## gamma-Muricholic acid

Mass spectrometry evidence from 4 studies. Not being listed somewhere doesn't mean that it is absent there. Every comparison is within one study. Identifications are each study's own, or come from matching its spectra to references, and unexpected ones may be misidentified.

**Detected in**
- blood serum (Mus musculus): 2 studies
- blood plasma (Rattus norvegicus): 1 study
- cecal content (Sus scrofa): 1 study

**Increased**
- monocrotaline-induced PAH vs solvent control, in blood plasma of rats: 2.3× (n=6)